## Polar metabolite changes in human right-sided tubular colon adenocarcinoma versus normal right colon (HILIC, positive mode)

Tubular adenocarcinomas of the right colon were compared with normal right colon tissue from right-sided colorectal cancer patients. Polar metabolites were measured by HILIC-MS in positive ion mode.

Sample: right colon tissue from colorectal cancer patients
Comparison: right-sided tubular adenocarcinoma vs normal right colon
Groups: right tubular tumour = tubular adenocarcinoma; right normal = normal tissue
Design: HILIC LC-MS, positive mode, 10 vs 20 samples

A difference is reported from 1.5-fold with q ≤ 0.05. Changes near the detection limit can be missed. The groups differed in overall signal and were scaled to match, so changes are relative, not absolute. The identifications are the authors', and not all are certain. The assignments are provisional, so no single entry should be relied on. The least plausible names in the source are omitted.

Of 71 compounds compared, 2 were higher and 1 lower in “right tubular tumour” than in “right normal”.

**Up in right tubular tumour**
Pro-Hyp: 3.2x; Hypotaurine: 2x.

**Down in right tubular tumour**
Benzoylcarnitine: 2x.

Pro-Hyp, a dipeptide released when collagen is degraded, is 3.2-fold higher in tumour, and hypotaurine is 2.0-fold higher. The normal right colon group also includes tissue from patients with mucinous tumours, so the comparison is not strictly patient-matched.